== Diacylglycerol and triacylglycerol changes between day 3 and day 1 of thrombopoietin-driven mouse megakaryocyte differentiation ==

Bone marrow cells from C57BL/6J mice were cultured with thrombopoietin. Megakaryocytes enriched on a BSA gradient after 3 days were compared with those after 1 day. Neutral glycerolipids were measured by positive-mode direct-infusion shotgun mass spectrometry, with amounts normalized to internal standards and protein.

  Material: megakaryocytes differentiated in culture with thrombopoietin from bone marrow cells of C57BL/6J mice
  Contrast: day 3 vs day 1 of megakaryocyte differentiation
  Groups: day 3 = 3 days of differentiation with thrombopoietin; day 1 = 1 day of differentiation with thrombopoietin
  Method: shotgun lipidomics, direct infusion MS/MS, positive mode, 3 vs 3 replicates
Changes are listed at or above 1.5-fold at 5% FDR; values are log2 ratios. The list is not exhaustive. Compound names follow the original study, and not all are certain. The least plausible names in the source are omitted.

Of 26 compounds compared, 9 were higher and none lower in “day 3” than in “day 1”.

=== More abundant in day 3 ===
molecule,log2 ratio,same direction in,q
TG 48:1,+3.2,3/3,0.003
TG 54:2,+2.6,3/3,0.004
DG 16:0_18:1,+2.4,3/3,0.003
TG 52:2,+2.0,3/3,0.01
DG 18:0_18:2,+2.0,3/3,0.003
TG 50:1,+2.0,3/3,0.003
DG 18:0_18:1,+2.0,3/3,0.003
TG 54:3,+1.4,3/3,0.04
DG 16:0_16:0,+1.2,3/3,0.05

All significant changes are increases, and they involve triacylglycerols and diacylglycerols with few double bonds (at most three), such as TG 48:1, TG 54:2 and DG 16:0_18:1. The difference spans two days of culture and a change in the makeup of the enriched fraction, as well as maturation.